**Murocholic acid**

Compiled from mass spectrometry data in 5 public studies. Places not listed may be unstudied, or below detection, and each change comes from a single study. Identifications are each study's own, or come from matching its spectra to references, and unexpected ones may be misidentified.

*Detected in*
• feces (Homo sapiens)  2 studies
• feces (Mus musculus)  1 study
• cecal content (Mus musculus)  1 study
• blood serum (Rattus norvegicus)  1 study

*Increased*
• high-fat diet vs normal diet, 3 days [caecal content of male C57BL/6J mice]: 7.4-fold (n=4)

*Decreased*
• cholestatic jaundice vs healthy [feces of human infants]: 2.8-fold (n=16)
• cholestatic jaundice vs impaired hepatic function [feces of human infants]: 2.5-fold (n=25)